Metabolites of overwintering grapevine canes (Vitis vinifera line 140902), untreated control at the first sampling, positive-mode LC-MS

Canes of the new grapevine hybrid line 140902, one year old, were collected during natural overwintering under combined cold and drought and analysed by untargeted reversed-phase LC-MS in positive ion mode. This material is the untreated control at the first sampling point. Melatonin, which plants also make themselves, is being tested as an applied treatment that may protect canes from winter injury.

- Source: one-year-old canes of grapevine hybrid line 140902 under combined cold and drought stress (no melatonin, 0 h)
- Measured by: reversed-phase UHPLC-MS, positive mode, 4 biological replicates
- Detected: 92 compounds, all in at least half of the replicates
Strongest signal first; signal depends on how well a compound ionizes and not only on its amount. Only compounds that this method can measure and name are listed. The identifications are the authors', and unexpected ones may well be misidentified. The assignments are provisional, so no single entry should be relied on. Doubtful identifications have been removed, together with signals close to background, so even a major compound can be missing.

Viniferin; Hyperoside; Taxifolin; Procyanidin B3; Procyanidin C1; Isohopeaphenol; Phytosphingosine; Procyanidin C2; Arginine; Glucose 6-phosphate; Adenine; Pro-Ile; Oleanolic acid; Proline; GABA; Glutamic acid; Kaempferol 3-glucuronide; Phenylalanine.
Tryptophan; Leucine; 1-O-Feruloylglucose; Valine; Trifolin; MG 16:0; LPC 16:0; Isoleucine; MG 18:2; Asp-Glu; Glucuronic acid; Cytidine; Threonine; Guanine; 2-Oxobutanoic acid; Gallocatechin; beta-Sitosterol; Salicylic acid.
Uracil; Methionine sulfoxide; Naringenin; Phosphocholine; Caffeic acid; Rutin; Pipecolic acid; Tyrosine; Asp-Leu; Ellagic acid; Leu-Pro; Adenosine; Nicotinic acid; Asparagine; Thr-Leu; Glu-Leu; LPC 18:1; Val-Leu.
Ser-Ile; Syringaldehyde; Riboflavin; Vanillin; Peonidin 3-glucoside; 5'-Methylthioadenosine; Leu-Ile; MG 18:1; Leu-Val; LPC 18:0; LPE 16:0; Pyridoxine; Guanosine; Lysine; Pro-Val; Thr-Val; Asp-Val; Asn-Ile.
Leu-Leu; Pro-Pro; Ile-Gln; Phenylacetic acid; Ser-Val; Abscisic acid; Ferulic acid; Glu-Val; Ile-Ser; Nicotinamide; Leu-Thr; Isorhamnetin; Ile-Val; Gly-Leu; Ala-Ile; Asp-Pro; Resveratrol; Ile-Leu.
Histidine; Melatonin.

Stilbenes (viniferin and the tetramer isohopeaphenol), flavonoids such as hyperoside and taxifolin, and procyanidin oligomers B3, C1 and C2 dominate the top of the list. Free amino acids, including arginine, proline and GABA, follow along with a long tail of small dipeptides. Endogenous melatonin was detected in these untreated canes, but only at a low rank.